== Monoethylglycinexylidide ==

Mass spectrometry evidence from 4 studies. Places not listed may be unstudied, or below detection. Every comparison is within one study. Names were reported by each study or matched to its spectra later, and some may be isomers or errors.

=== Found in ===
  blood plasma (Homo sapiens)	2 studies
  pancreas (Homo sapiens)	1 study
  heart (Sus scrofa)	1 study